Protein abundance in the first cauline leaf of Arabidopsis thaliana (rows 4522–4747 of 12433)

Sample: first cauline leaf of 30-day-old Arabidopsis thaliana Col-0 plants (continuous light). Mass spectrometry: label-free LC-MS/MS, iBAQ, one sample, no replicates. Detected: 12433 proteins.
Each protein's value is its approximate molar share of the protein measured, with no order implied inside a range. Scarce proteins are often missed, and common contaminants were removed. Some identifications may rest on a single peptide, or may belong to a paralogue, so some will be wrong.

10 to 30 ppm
- 2ODDC23.1, Homoarginine-6-hydroxylase 2-ODD-C23.1
- ABCB27, ABC transporter B family member 27
- ABCC4, ABC transporter C family member 4
- ACBP1, Acyl-CoA-binding domain-containing protein 1
- ACER, Alkaline ceramidase
- ACH2, Acyl-CoA hydrolase 2
- ACX1.2, Putative peroxisomal acyl-coenzyme A oxidase 1.2
- AED1, Aspartyl protease AED1
- AK1, Aspartokinase 1, chloroplastic
- ALA1, Phospholipid-transporting ATPase 1
- ALB4, ALBINO3-like protein 1, chloroplastic
- ANNAT7, Annexin D7
- APC7, Anaphase-promoting complex subunit 7
- APY2, Apyrase 2
- ARAC3, Rac-like GTP-binding protein ARAC3
- ARAC6, Rac-like GTP-binding protein ARAC6
- ASIL1, Trihelix transcription factor ASIL1
- At1g02870, Nucleolar protein 16
- At1g03900, Uncharacterized protein At1g03900
- At1g12850, At1g12850/F13K23_8
- At1g16870, Small ribosomal subunit protein mS29
- At1g20760, Uncharacterized protein At1g20760
- At1g28680, (thale cress) hypothetical protein
- At1g31410, Uncharacterized protein At1g31410
- At1g48200, At1g48200
- At1g49140, NADH dehydrogenase [ubiquinone] 1 beta subcomplex subunit 10-A
- At1g49975, AT1G49975 protein
- At1g51730, Ubiquitin-conjugating enzyme family protein
- At1g56140, Probable LRR receptor-like serine/threonine-protein kinase At1g56140
- At1g59520, (thale cress) hypothetical protein
- At1g60730, Probable aldo-keto reductase 5
- At1g66080, Uncharacterized protein
- At1g69030, BSD domain-containing protein
- At1g72340, Translation initiation factor eIF2B subunit alpha
- At1g73350, Ankyrin repeat protein
- At1g75210, Cytosolic IMP-GMP specific 5-nucleotidase, putative
- At1g77540, Acetyltransferase At1g77540
- At2g02570, Nucleic acid binding/RNA binding protein
- At2g16460, Uncharacterized protein
- At2g26210, Uncharacterized protein At2g26210
- At2g43620, Endochitinase At2g43620
- At2g45330, 2'-phosphotransferase
- At3g04930, Probable transcription factor At3g04930
- At3g05230, Signal peptidase complex subunit 3A
- At3g06410, Zinc finger CCCH domain-containing protein 34
- At3g06770, Pectin lyase-like superfamily protein
- At3g07140, GPI transamidase component Gpi16 subunit family protein
- AT3G07750
- At3g09050, 8-amino-7-oxononanoate synthase
- AT3G14900
- At3g15160, AP-5 complex subunit zeta-1
- At3g17900, AT3g17900/MEB5_12
- At3g20300, Extracellular ligand-gated ion channel protein (DUF3537)
- At3g26960, Pollen Ole e 1 allergen and extensin family protein
- At3g27230, At3g27230
- At3g27500, Cysteine/Histidine-rich C1 domain family protein
- At3g28720, (thale cress) hypothetical protein
- At3g53950, Aldehyde oxidase GLOX
- At3g53980, (thale cress) hypothetical protein
- AT3G59820
- At3g61770, (thale cress) hypothetical protein
- At4g00780, MATH domain-containing protein
- At4g01290, Uncharacterized protein At4g01290
- At4g08310, AT4G08310 protein
- At4g08320, TPR8
- At4g09520, Uncharacterized protein AT4g09520
- At4g11790, Uncharacterized protein AT4g11790
- At4g12230, Maspardin
- At4g12300, Cytochrome P450
- At4g12790, GPN-loop GTPase 3
- AT4G15960
- At4g16710, (thale cress) hypothetical protein
- At4g18465, Probable pre-mRNA-splicing factor ATP-dependent RNA helicase DEAH9
- At4g19150, Ankyrin repeat family protein
- At4g24290, MACPF domain-containing protein At4g24290
- At4g25780, SCP domain-containing protein
- At4g26790, GDSL esterase/lipase At4g26790
- At4g27120, DDRGK domain-containing protein 1
- At4g31115, DUF1997 family protein, putative (DUF1997)
- At4g32900, peptidyl-tRNA hydrolase
- At4g32960, BRISC and BRCA1-A complex member 1
- At4g35905, Protein preY, mitochondrial
- At5g01390, J domain-containing protein
- At5g01610, Uncharacterized protein At5g01610
- AT5G02710
- At5g06830, CDK5RAP3 protein homolog
- At5g10950, Tudor/PWWP/MBT superfamily protein
- At5g16040, At5g16040
- At5g16120, Serine aminopeptidase S33 domain-containing protein
- At5g16940, Carbon-sulfur lyase
- At5g18550, Zinc finger CCCH domain-containing protein 58
- At5g19540, Thermosome subunit gamma
- At5g19850, AB hydrolase-1 domain-containing protein
- At5g22020, At5g22020
- At5g23390, AT5g23390/T32G24_2
- At5g28830, Calcium-binding EF hand family protein
- At5g35735, Cytochrome b561 and DOMON domain-containing protein At5g35735
- At5g43745, Putative ion channel POLLUX-like 2
- At5g44400, Berberine bridge enzyme-like 26
- AT5G46020
- At5g46580, Pentatricopeptide repeat-containing protein At5g46580, chloroplastic
- At5g51880, Fe2OG dioxygenase domain-containing protein
- AT5G55210
- At5g57700, Sialidase domain-containing protein
- AT5G57960
- At5g58950, At5g58950
- At5g64400, (thale cress) hypothetical protein
- ATARLB1
- ATG9, Autophagy-related protein 9
- ATO, Splicing factor SF3a60 homolog
- BCA6, Beta carbonic anhydrase 6, mitochondrial
- BHLH128, Transcription factor bHLH128
- BIM2, Transcription factor BIM2
- CDC5, Cell division cycle 5-like protein
- ChlADR2, NADPH-dependent aldehyde reductase 2, chloroplastic
- CID11, Polyadenylate-binding protein-interacting protein 11
- CKS1, Cyclin-dependent kinases regulatory subunit 1
- CML9, Calmodulin-like protein 9
- COG7, Conserved oligomeric Golgi complex subunit 7
- CPSF100, Cleavage and polyadenylation specificity factor subunit 2
- CRK7, Cysteine-rich receptor-like protein kinase 7
- CSY1, Citrate synthase 1, peroxisomal
- CYP21-2, Peptidyl-prolyl cis-trans isomerase CYP21-2
- CYP71A22, Cytochrome P450 71A22
- CYP71B34, Cytochrome P450 71B34
- CYP84A1, Cytochrome P450 84A1
- CYP90A1, 3beta,22alpha-dihydroxysteroid 3-dehydrogenase
- DSPTP1B, Dual specificity protein phosphatase 1B
- ELI5, Phenylacetaldehyde synthase
- emb1303
- ERF1-3, Eukaryotic peptide chain release factor subunit 1-3
- FATA2, Oleoyl-acyl carrier protein thioesterase 2, chloroplastic
- FUC1, Alpha-L-fucosidase 1
- GALAK, Galacturonokinase
- GAPCP1, Glyceraldehyde-3-phosphate dehydrogenase GAPCP1, chloroplastic
- GAUT4, Probable galacturonosyltransferase 4
- GGT3, Glutathione hydrolase 3
- GNA1, Glucosamine 6-phosphate N-acetyltransferase
- GNL1, ARF guanine-nucleotide exchange factor GNL1
- GOLS2, Galactinol synthase 2
- GRXC3, Glutaredoxin-C3
- GSTT3, Glutathione S-transferase T3
- GT-2, Trihelix transcription factor GT-2
- GTE1, Transcription factor GTE1
- HEMA1, Glutamyl-tRNA reductase 1, chloroplastic
- HEN2, DExH-box ATP-dependent RNA helicase DExH10
- IMPA3, Importin subunit alpha-3
- INT1, Inositol transporter 1
- IPK2a, Inositol polyphosphate multikinase alpha
- IQD31, Protein IQ-DOMAIN 31
- KEU, SNARE-interacting protein KEULE
- KIN11, SNF1-related protein kinase catalytic subunit alpha KIN11
- LAP3, Leucine aminopeptidase 3, chloroplastic
- LFR, Armadillo repeat-containing protein LFR
- LRR1, Leucine-rich repeat protein 1
- LSM5, Sm-like protein LSM5
- LYM3, LysM domain-containing GPI-anchored protein 3
- MBF1B, Multiprotein-bridging factor 1b
- MEE40, Pentatricopeptide repeat-containing protein At3g53700, chloroplastic
- MFDX2, Adrenodoxin-like protein 2, mitochondrial
- MLP31, MLP-like protein 31
- MOB1A, MOB kinase activator-like 1A
- MRPL11
- MSRA1, Peptide methionine sulfoxide reductase A1
- MSRA5, Peptide methionine sulfoxide reductase A5
- MTN2, 5'-methylthioadenosine/S-adenosylhomocysteine nucleosidase
- NCBP, Eukaryotic translation initiation factor NCBP
- NUCL2, Nucleolin 2
- OMA1, Mitochondrial metalloendopeptidase OMA1
- ORP3B, Oxysterol-binding protein-related protein 3B
- OSCA1, Hyperosmolality-gated Ca2+ permeable channel 1.1
- PAD2, Proteasome subunit alpha type-7-B
- PAO5, Probable polyamine oxidase 5
- PAS2, Very-long-chain (3R)-3-hydroxyacyl-CoA dehydratase PASTICCINO 2
- PDV2, Plastid division protein PDV2
- PER10, Peroxidase 10
- PER17, Peroxidase 17
- PER33, Peroxidase 33
- PFK7, ATP-dependent 6-phosphofructokinase 7
- PME2, Pectinesterase 2
- PRORP1, Proteinaceous RNase P 1, chloroplastic/mitochondrial
- PUB4, U-box domain-containing protein 4
- PUB44, U-box domain-containing protein 44
- QCR6-1, Cytochrome b-c1 complex subunit 6-1, mitochondrial
- RABA5B, Ras-related protein RABA5b
- RABE1A, Ras-related protein RABE1a
- RBL4, RHOMBOID-like protein 4
- RBP47C, Polyadenylate-binding protein RBP47C
- RGTA1, Geranylgeranyl transferase type-2 subunit alpha 1
- RH12, DEAD-box ATP-dependent RNA helicase 12
- RKL1, Probable inactive receptor kinase At1g48480
- RLP4, Receptor-like protein 4
- RPL36AA, Large ribosomal subunit protein eL42z/eL42y
- RPN9A, 26S proteasome non-ATPase regulatory subunit 13 homolog A
- RPS9M, Small ribosomal subunit protein uS9m
- SBH1, Sphinganine C4-monooxygenase 1
- SBT2.1, Subtilisin-like protease SBT2.1
- SCL5, Scarecrow-like protein 5
- SEC1A, Berberine bridge enzyme-like 1
- SEC23E, Protein transport protein SEC23 E
- SGR6, Protein SHOOT GRAVITROPISM 6
- SIP1-1, Aquaporin SIP1-1
- SPP3B, Probable sucrose-phosphatase 3b
- SRF6, Protein STRUBBELIG-RECEPTOR FAMILY 6
- SRX, Sulfiredoxin, chloroplastic/mitochondrial
- STY17, Serine/threonine-protein kinase STY17
- STY8, Serine/threonine-protein kinase STY8
- SULTR3;1, Sulfate transporter 3.1
- SUS6, Sucrose synthase 6
- TADA, tRNA(adenine(34)) deaminase, chloroplastic
- TFCE, Tubulin-folding cofactor E
- TGD1, Protein TRIGALACTOSYLDIACYLGLYCEROL 1, chloroplastic
- TOL6, TOM1-like protein 6
- TOPP3, Serine/threonine-protein phosphatase PP1 isozyme 3
- TPR2, Topless-related protein 2
- UBA2, Ubiquitin-activating enzyme E1 2
- UBC27, Ubiquitin-conjugating enzyme E2 27
- UBC5, Ubiquitin-conjugating enzyme E2 5
- UBP3, Ubiquitin carboxyl-terminal hydrolase 3
- UCH2, Ubiquitin carboxyl-terminal hydrolase 2
- URH2, Probable uridine nucleosidase 2
- VIP6, Protein CTR9 homolog
- VPS32.2, Vacuolar protein sorting-associated protein 32 homolog 2
- WDR5A, COMPASS-like H3K4 histone methylase component WDR5A
- WHY2, Single-stranded DNA-binding protein WHY2, mitochondrial
- ZFWD2, Zinc finger CCCH domain-containing protein 63